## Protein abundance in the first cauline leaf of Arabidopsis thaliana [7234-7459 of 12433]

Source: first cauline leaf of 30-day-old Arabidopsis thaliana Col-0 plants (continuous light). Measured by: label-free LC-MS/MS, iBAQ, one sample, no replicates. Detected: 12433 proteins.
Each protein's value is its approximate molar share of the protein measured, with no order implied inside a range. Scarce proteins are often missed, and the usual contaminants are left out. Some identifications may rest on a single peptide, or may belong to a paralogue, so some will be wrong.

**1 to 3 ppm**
  ABCC8 – ABC transporter C family member 8 [Q8LGU1]
  ABCG15 – ABC transporter G family member 15 [Q8RWI9]
  ACBP2 – Acyl-CoA-binding domain-containing protein 2 [Q9STP8]
  ADF1 – Actin-depolymerizing factor 1 [Q39250]
  AHA5 – ATPase 5, plasma membrane-type [Q9SJB3]
  AP1M1 – AP-1 complex subunit mu-1 [Q9SAC9]
  ARPC1A – Actin-related protein 2/3 complex subunit 1A [O80856]
  ASIL2 – Trihelix transcription factor ASIL2 [Q9LJG8]
  At1g01350 – Zinc finger CCCH domain-containing protein 1 [Q8GX84]
  At1g06500 – AT1G06500 protein [AT1G06500]
  At1g08050 – T6D22.13 [AT1G08050]
  At1g10850 – Receptor-kinase isolog [AT1G10850]
  At1g11200 – Organic solute transporter ostalpha protein (DUF300) [AT1G11200]
  At1g12380 – DUF7963 domain-containing protein [AT1G12380]
  At1g12460 – Probable LRR receptor-like serine/threonine-protein kinase At1g12460 [C0LGE4]
  At1g14820 – AT1G14820 protein [AT1G14820]
  At1g17130 – Splicing factor YJU2 [AT1G17130]
  At1g19000 – (thale cress) hypothetical protein [AT1G19000]
  At1g20430 – Uncharacterized protein [AT1G20430]
  At1g26300 – BSD domain-containing protein [AT1G26300]
  At1g29980 – Uncharacterized protein T1P2.9 [AT1G29980]
  At1g30070 – Calcyclin-binding protein [AT1G30070]
  At1g30700 – Berberine bridge enzyme-like 8 [Q9SA85]
  At1g30890 – Integral membrane HRF1 family protein [AT1G30890]
  At1g34300 – G-type lectin S-receptor-like serine/threonine-protein kinase At1g34300 [Q9XID3]
  At1g45110 – Tetrapyrrole methylase domain-containing protein [AT1G45110]
  At1g47380 – Probable protein phosphatase 2C 12 [Q9FX08]
  At1g48170 – Proteasome assembly chaperone [AT1G48170]
  At1g49470 – At1g49470 [AT1G49470]
  At1g49730 – Probable receptor-like protein kinase At1g49730 [Q9FX99]
  At1g51745 – Uncharacterized protein At1g51745 [P59278]
  At1g53880 – Translation initiation factor eIF2B subunit alpha [AT1G53880]
  At1g54680 – Translation initiation factor 3 subunit I [AT1G54680]
  AT1G70480
  At1g73850 – DNA ligase (DUF1666) [AT1G73850]
  At1g74530 – At1g74530 [AT1G74530]
  At1g74780 – Uncharacterized protein At1g74780 [AT1G74780]
  At1g76060 – Uncharacterized protein At1g76060 [AT1G76060]
  At1g79080 – Pentatricopeptide repeat-containing protein At1g79080, chloroplastic [A3KPF8]
  At2g03140 – Alpha/beta-Hydrolases superfamily protein [AT2G03140]
  At2g04360 – Uncharacterized protein At2g04360 [AT2G04360]
  At2g14825 – UBP-type domain-containing protein [AT2G14825]
  At2g17705 – MsrB domain-containing protein [AT2G17705]
  At2g20020 – CRS2-associated factor 1, chloroplastic [Q9SL79]
  At2g24395 – Uncharacterized protein [AT2G24395]
  At2g25605 – Uncharacterized protein [AT2G25605]
  At2g32000 – DNA topoisomerase 3-beta [F4ISQ7]
  At2g33250 – At2g33250/F25I18.1 [AT2G33250]
  At2g36410 – Expressed protein [AT2G36410]
  At2g39190 – ABC1 atypical kinase-like domain-containing protein [AT2G39190]
  At2g42230 – TBCC domain-containing protein 1 [AT2G42230]
  At2g44710 – RNA-binding (RRM/RBD/RNP motifs) family protein [AT2G44710]
  At2g45260 – Myosin-4 protein (DUF641) [AT2G45260]
  At3g03610 – (thale cress) hypothetical protein [AT3G03610]
  At3g04470 – Uncharacterized protein At3g04470 [AT3G04470]
  At3g05760 – AT3g05760/F10A16_5 [AT3G05760]
  At3g09010 – non-specific serine/threonine protein kinase [AT3G09010]
  At3g09490 – Uncharacterized protein [AT3G09490]
  At3g10030 – UMP kinase [AT3G10030]
  At3g16560 – Probable protein phosphatase 2C 40 [Q9LUS8]
  At3g18240 – Small ribosomal subunit protein mS35 mitochondrial conserved domain-containing protein [AT3G18240]
  At3g19740 – P-loop containing nucleoside triphosphate hydrolases superfamily protein [AT3G19740]
  At3g27610 – At3g27610 [AT3G27610]
  At3g29010 – BPL/LPL catalytic domain-containing protein [AT3G29010]
  At3g47010 – Glycosyl hydrolase family protein [AT3G47010]
  At3g48200 – Transmembrane protein [AT3G48200]
  AT3G60540
  At3g61111 – Zinc-binding ribosomal protein family protein [AT3G61111]
  At3g62810 – (thale cress) hypothetical protein [AT3G62810]
  At4g01210 – Uncharacterized protein AT4g01210 [AT4G01210]
  At4g04180 – P-loop containing nucleoside triphosphate hydrolases superfamily protein [AT4G04180]
  At4g08300 – WAT1-related protein At4g08300 [Q501F8]
  At4g08800 – non-specific serine/threonine protein kinase [AT4G08800]
  At4g08940 – At4g08940 [AT4G08940]
  At4g10430 – TMPIT-like protein [AT4G10430]
  AT4G14350
  At4g15620 – CASP-like protein 1E2 [O23413]
  At4g17270 – Putative MO25-like protein At4g17270 [Q9M0M4]
  At4g19450 – Major facilitator superfamily protein [AT4G19450]
  At4g22990 – SPX domain-containing membrane protein At4g22990 [Q93ZQ5]
  At4g31360 – Uncharacterized protein AT4g31360 [AT4G31360]
  At4g33110 – S-adenosyl-L-methionine-dependent methyltransferases superfamily protein [AT4G33110]
  At4g33120 – Uncharacterized protein [AT4G33120]
  At4g35500 – non-specific serine/threonine protein kinase [AT4G35500]
  At5g01950 – non-specific serine/threonine protein kinase [AT5G01950]
  At5g06440 – AT5G06440 protein [AT5G06440]
  At5g12100 – Pentatricopeptide repeat-containing protein At5g12100, mitochondrial [Q9FMQ1]
  At5g13360 – Auxin-responsive GH3 family protein [AT5G13360]
  At5g13970 – U5 small nuclear ribonucleoprotein TSSC4 [AT5G13970]
  At5g14710 – (thale cress) hypothetical protein [AT5G14710]
  At5g15690 – Zinc ion binding protein [AT5G15690]
  At5g15810 – tRNA (guanine(26)-N(2))-dimethyltransferase 1 [Q9LFU5]
  At5g15980 – Small ribosomal subunit protein mS81 (rPPR8) [Q8LPF1]
  AT5G17270
  At5g24010 – Probable receptor-like protein kinase At5g24010 [Q9FLW0]
  At5g24060 – Pentatricopeptide repeat (PPR) superfamily protein [AT5G24060]
  At5g24760 – Alcohol dehydrogenase-like 6 [Q8LEB2]
  At5g37710 – Alpha/beta-Hydrolases superfamily protein [AT5G37710]
  At5g38890 – At5g38890 [AT5G38890]
  At5g42170/At5g42160 – GDSL esterase/lipase At5g42170 [Q9FHW9]
  At5g42660 – TOD1/MUCI70 glycosyltransferase-like domain-containing protein [AT5G42660]
  At5g46850 – Phosphatidylinositol-glycan biosynthesis class X-like protein [AT5G46850]
  AT5G46870
  At5g49580 – J domain-containing protein [AT5G49580]
  At5g49950 – Alpha/beta-Hydrolases superfamily protein [AT5G49950]
  At5g51140 – RNA pseudouridine synthase 7 [Q9LU60]
  At5g51220 – Uncharacterized protein At5g51220 [AT5G51220]
  At5g54540 – Uncharacterized protein [AT5G54540]
  At5g55960 – Transmembrane protein 245 [AT5G55960]
  At5g58300 – Probable inactive receptor kinase At5g58300 [Q9LVM0]
  At5g58480 – Glucan endo-1,3-beta-glucosidase 9 [Q9FGH4]
  At5g61450 – P-loop containing nucleoside triphosphate hydrolases superfamily protein [AT5G61450]
  At5g63000 – Complex I assembly factor TIMMDC1, mitochondrial [AT5G63000]
  ATG18C – Autophagy-related protein 18c [Q8GYD7]
  ATR3 – NADPH-dependent diflavin oxidoreductase 1 [Q6NPS8]
  AXY4L – xyloglucan O-acetyltransferase 2 [Q9LRS2]
  B'BETA – Serine/threonine protein phosphatase 2A 57 kDa regulatory subunit B' beta isoform [O04376]
  BHLH122 – Transcription factor bHLH122 [Q9C690]
  BLH10 – BEL1-like homeodomain protein 10 [Q9FXG8]
  BLH2 – BEL1-like homeodomain protein 2 [Q9SW80]
  BLH4 – BEL1-like homeodomain protein 4 [Q94KL5]
  BLI – Protein BLISTER [Q9LIQ9]
  CDC48D – Cell division control protein 48 homolog D [Q9SCN8]
  CHR34 [AT2G21450]
  CHR4 – Protein CHROMATIN REMODELING 4 [F4KBP5]
  CID7 – Polyadenylate-binding protein-interacting protein 7 [O64843]
  CKL12 – Casein kinase 1-like protein 12 [Q8VYK9]
  CNGC1 – Cyclic nucleotide-gated ion channel 1 [O65717]
  CNTE1 – Acyl-CoA hydrolase 1 [Q5FYU1]
  COBL2 – COBRA-like protein 2 [Q8L8Q7]
  COP1 – E3 ubiquitin-protein ligase COP1 [P43254]
  CRK41 – Cysteine-rich receptor-like protein kinase 41 [O23081]
  CRR21 – Pentatricopeptide repeat-containing protein At5g55740, chloroplastic [Q9FM64]
  CST – Probable serine/threonine-protein kinase CST [P27450]
  CSTF77 – Cleavage stimulation factor subunit 77 [Q8GUP1]
  CXE20 – Carboxylesterase 20 [Q9LVB8]
  CXIP4 – CAX-interacting protein 4 [Q84Y18]
  CYP705A5 – Cytochrome P450 705A5 [Q9FI39]
  CYP71B24 – Cytochrome P450 71B24 [Q9LTL8]
  CYP71B36 – Cytochrome P450 71B36 [Q9LIP4]
  CYP81D8 [AT4G37370]
  DEG15 – Glyoxysomal processing protease, glyoxysomal [Q8VZD4]
  DHS – Deoxyhypusine synthase [Q9FI94]
  DPBF3 – ABSCISIC ACID-INSENSITIVE 5-like protein 2 [Q9LES3]
  DTX46 – Protein DETOXIFICATION 46, chloroplastic [Q8W4G3]
  EDA30 – Protein EMBRYO SAC DEVELOPMENT ARREST 30 [F4J2C8]
  ELP1 – Elongator complex protein 1 [Q9FNA4]
  ELP2 – Elongator complex protein 2 [F4I1S7]
  FEI2 – LRR receptor-like serine/threonine-protein kinase FEI 2 [C0LGL9]
  FOX1 – Berberine bridge enzyme-like 3 [Q9FZC4]
  GALT1 – Beta-1,3-galactosyltransferase GALT1 [Q8L7F9]
  GRIK1 – Serine/threonine-protein kinase GRIK1 [Q93V58]
  GSTU3 – Glutathione S-transferase U3 [Q9ZW28]
  GTE7 – Transcription factor GTE7 [Q7Y214]
  GULLO6 – Probable L-gulonolactone oxidase 6 [O81032]
  HAG3 – Elongator complex protein 3 [Q93ZR1]
  HCS1 – Biotin--protein ligase 1, chloroplastic [Q9SL92]
  HIPP32 – Heavy metal-associated isoprenylated plant protein 32 [Q9M8K5]
  HSFA5 – Heat stress transcription factor A-5 [Q94BZ5]
  IRX14 – Beta-1,4-xylosyltransferase IRX14 [Q8L707]
  JMJ24 – E3 ubiquitin-protein ligase JMJ24 [F4HZD1]
  KIN5D – Kinesin-like protein KIN-5D [Q9LZU5]
  LARP1A – La-related protein 1A [Q940X9]
  LCBK1 – Sphingoid long-chain bases kinase 1 [Q9LRB0]
  LECRK64 – Lectin-domain containing receptor kinase VI.4 [Q66GN2]
  LOG1 – Cytokinin riboside 5'-monophosphate phosphoribohydrolase LOG1 [Q8RUN2]
  LUG – Transcriptional corepressor LEUNIG [Q9FUY2]
  MAG2 – RINT1-like protein MAG2 [Q9STU3]
  MT3 – Metallothionein-like protein 3 [O22433]
  MTPC4 – Metal tolerance protein C4 [Q8H1G3]
  NERD – Zinc finger CCCH domain-containing protein 19 [Q9SIV5]
  NPY5 – Phototropic-responsive NPH3 family protein NPY5 [Q0WL52]
  NRPA2 – DNA-directed RNA polymerase I subunit 2 [F4I366]
  NTH2 – Endonuclease III homolog 2, chloroplastic [B9DFZ0]
  OEP61 – Outer envelope protein 61 [B7ZWR6]
  OFUT30 – O-fucosyltransferase 30 [Q1JPM5]
  OFUT35 – O-fucosyltransferase 35 [Q94BY4]
  OM64 – Outer envelope protein 64, mitochondrial [F4KCL7]
  OPT7 – Oligopeptide transporter 7 [O82485]
  PAT1H2 – Protein PAT1 homolog 2 [Q94C98]
  PBL1 – Probable serine/threonine-protein kinase PBL1 [Q8H186]
  PCMP-H90 – Pentatricopeptide repeat-containing protein At5g13270, chloroplastic [Q9LYU9]
  PEN1 – Arabidiol synthase [Q9FR95]
  PFD3 – Prefoldin subunit 3 [P57741]
  PHYB – Phytochrome B [P14713]
  PILS3 – Protein PIN-LIKES 3 [Q9C9K5]
  PIS1 – CDP-diacylglycerol--inositol 3-phosphatidyltransferase 1 [Q8LBA6]
  PLP3B – Thioredoxin domain-containing protein PLP3B [Q8LCV1]
  PLP8 – Patatin-like protein 8 [Q8H133]
  POB1 – BTB/POZ domain-containing protein POB1 [Q9FPW6]
  PRA1A2 – PRA1 family protein A2 [Q8GWC3]
  PROT1 – Proline transporter 1 [P92961]
  PSI1 – Protein PSK SIMULATOR 1 [Q9XID5]
  PUMP2 – Mitochondrial uncoupling protein 2 [Q9ZWG1]
  PUP7 – Probable purine permease 7 [Q2V3H2]
  RABE1E – Ras-related protein RABE1e [Q9SF91]
  RGLG2 – E3 ubiquitin-protein ligase RGLG2 [Q9LY87]
  RH46 – DEAD-box ATP-dependent RNA helicase 46 [Q9LYJ9]
  RLT2 – Homeobox-DDT domain protein RLT2 [Q9FFH1]
  RPL35AD – Large ribosomal subunit protein eL33x [P51422]
  RRP5 – rRNA biogenesis protein RRP5 [F4J8K6]
  RSH1 [AT4G02260]
  RUS6 – Protein root UVB sensitive 6 [Q93YU2]
  SCAR2 – Protein SCAR2 [Q5XPJ9]
  SD25 – G-type lectin S-receptor-like serine/threonine-protein kinase SD2-5 [Q8RWZ5]
  SKIP28 – F-box protein SKIP28 [Q9ZU90]
  SMZ – AP2-like ethylene-responsive transcription factor SMZ [Q6PV68]
  SULTR3;3 – Probable sulfate transporter 3.3 [Q9SXS2]
  SVR1 – Putative ribosomal large subunit pseudouridine synthase SVR1, chloroplastic [Q8L960]
  SWI3B – SWI/SNF complex subunit SWI3B [Q84JG2]
  TAF12B – Transcription initiation factor TFIID subunit 12b [Q940A7]
  TAF15 – Transcription initiation factor TFIID subunit 15 [Q9AST1]
  TAR2 – Tryptophan aminotransferase-related protein 2 [Q94A02]
  TIM17-3 – Mitochondrial import inner membrane translocase subunit TIM17-3 [Q9LYG1]
  TOM40-2 – Probable mitochondrial import receptor subunit TOM40-2 [Q9SX55]
  TOPP4 – Serine/threonine-protein phosphatase PP1 isozyme 4 [P48484]
  TOPP5 – Serine/threonine-protein phosphatase PP1 isozyme 5 [P48485]
  TUN – UDP-glycosyltransferase TURAN [Q8L7M0]
  UBP26 – Ubiquitin carboxyl-terminal hydrolase 26 [Q9SCJ9]
  UGT76C2 – UDP-glycosyltransferase 76C2 [Q9FIA0]
  VAR3 – Zinc finger protein VAR3, chloroplastic [Q8S9K3]
  VCR – Varicose-related protein [Q9LTT9]
  XLG3 – Extra-large guanine nucleotide-binding protein 3 [Q9C516]
  XTH16 – Probable xyloglucan endotransglucosylase/hydrolase protein 16 [Q8LG58]
  XYN2 – Endo-1,4-beta-xylanase 2 [O80596]
  YAO – U3 snoRNP-associated protein-like YAO [Q9M0V4]